# 3-Hydroxyhexadecanoic acid

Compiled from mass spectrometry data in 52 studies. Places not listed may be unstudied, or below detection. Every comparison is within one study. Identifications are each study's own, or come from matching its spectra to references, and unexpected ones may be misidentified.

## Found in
* blood serum (Mus musculus)	5 studies
* feces (Mus musculus)	5 studies
* feces (Homo sapiens)	4 studies
* liver (Mus musculus)	3 studies
* blood plasma (Homo sapiens)	2 studies
* brain (Mus musculus)	2 studies
* grain (Oryza sativa)	2 studies
* seed (Amaranthus caudatus)	1 study
* seed (Amaranthus cruentus)	1 study
* seed (Amaranthus hypochondriacus)	1 study
* cultured cells (Bacteroides fragilis)	1 study
* liver (Bos grunniens)	1 study
* rumen fluid (Bos taurus)	1 study
* rumen fluid (Capra hircus)	1 study
* blood serum (Capra hircus)	1 study
* head (Drosophila melanogaster)	1 study
* whole body (Drosophila melanogaster)	1 study
* cultured cells (Escherichia coli)	1 study
* feces (Felis catus)	1 study
* cecal contents (Gallus gallus)	1 study
* cultured cells (Helicobacter pylori)	1 study
* colostrum (Homo sapiens)	1 study
* colon (Homo sapiens)	1 study
* saliva (Homo sapiens)	1 study
* bronchial epithelial lining fluid (Homo sapiens)	1 study
* nasal lavage fluid (Homo sapiens)	1 study
* sputum (Homo sapiens)	1 study
* MCF-7 cells (Homo sapiens)	1 study
* MDA-MB-231 cells (Homo sapiens)	1 study
* feces (Manis javanica with Manis pentadactyla)	1 study
* blood plasma (Mus musculus)	1 study
* cecal contents (Mus musculus)	1 study
* embryonic fibroblasts (Mus musculus)	1 study
* heart (Mus musculus)	1 study
* quadriceps muscle (Mus musculus)	1 study
* colonic contents (Ovis aries)	1 study
* blood serum (Ovis aries)	1 study
* cultured cells (Salmonella enterica)	1 study
* cultured cells (Streptococcus pneumoniae)	1 study
* cultured cells (Streptomyces virginiae)	1 study
* feces (Sus scrofa)	1 study
* colon contents (Sus scrofa)	1 study
* heart (Sus scrofa)	1 study
* anaerobic microcosm (microbial community)	1 study
* supragingival dental plaque (microbial community with Homo sapiens)	1 study

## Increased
* calorie restriction (fasted overnight) vs ad libitum feeding (not fasted), in blood serum of 87-week-old female C57BL/6J mice: 1.8-fold (n=8)
* 4 h time-restricted feeding (fasted overnight) vs ad libitum feeding (not fasted), in blood serum of 87-week-old female C57BL/6J mice: 1.6-fold (n=7)
* 8 h time-restricted feeding (fasted overnight) vs ad libitum feeding (not fasted), in blood serum of 87-week-old female C57BL/6J mice: 1.5-fold (n=7)
* multiplex Hd2/Hd4/Hd5/GS3/GN1a/Sd1 mutant vs wild type, in dehusked grain of Hassawi red rice (Oryza sativa): 1.5-fold (n=3)
* ERRα knockout vs wild type, in hearts of 15-week-old male FVB mice: 1.5-fold (n=8)
* ErbB2 knock-in plus ERRα knockout vs wild type, in hearts of 15-week-old male FVB mice: 1.8-fold (n=8)
* high-fat diet vs standard diet, NQO1 transgenic, in liver of adult male C57BL/6J mice: 2.3-fold (n=5)
* cultivar Hopi Red Dye vs Golden Giant, in mature grains of Amaranthus cruentus: 2.5-fold (n=3)

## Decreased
* high-fat diet vs control diet, both wild type, in blood serum of 24-week-old FVB mice: 2.5-fold (n=6)
* high-fat diet vs control diet, both Hi-MYC, in blood serum of 24-week-old FVB mice: 2.1-fold (n=6)
* manganese stress vs untreated, in Streptococcus pneumoniae D39 cells grown in chemically defined medium: 2.3-fold (n=6)
* antibiotic treatment vs untreated, in feces of female C57BL/6J mice: 22-fold (n=8)